Homostachydrine

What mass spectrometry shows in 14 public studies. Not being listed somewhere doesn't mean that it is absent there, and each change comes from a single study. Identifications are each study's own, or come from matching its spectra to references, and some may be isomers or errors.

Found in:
blood plasma (Homo sapiens) — 4 studies
blood serum (Mus musculus) — 2 studies
perilymph (Cavia porcellus) — 1 study
saliva (Homo sapiens) — 1 study
urine (Homo sapiens) — 1 study
leaf (Medicago truncatula) — 1 study
seed (Medicago truncatula) — 1 study
liver (Mus musculus) — 1 study
blood serum (Rattus norvegicus) — 1 study
heart (Sus scrofa) — 1 study

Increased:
transplant recipients at acute GvHD onset vs healthy sibling donors — EDTA blood plasma of adults — 2.2× (n=12)

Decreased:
acute GVHD onset vs no GVHD (day 90), allogeneic stem cell transplant recipients — human EDTA blood plasma from adults in HLA-identical sibling stem cell transplant pairs — 2.9× (n=26)
transplant recipients at acute GVHD onset vs healthy sibling donors — human EDTA blood plasma from adults in HLA-identical sibling stem cell transplant pairs — 3.7× (n=26)